== PE O-40:4 ==

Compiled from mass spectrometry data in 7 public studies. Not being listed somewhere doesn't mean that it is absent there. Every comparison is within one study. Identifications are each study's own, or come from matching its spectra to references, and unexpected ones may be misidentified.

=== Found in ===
- iPSC-derived brain organoids (Homo sapiens)	1 study
- neuroblastoma PDX-derived organoid cells (Homo sapiens)	1 study
- esophageal squamous cell carcinoma cells (Homo sapiens)	1 study
- inguinal white adipose tissue (Mus musculus)	1 study
- inner ear (Mus musculus)	1 study
- heart (Mus musculus)	1 study
- brown adipose tissue (Mus musculus)	1 study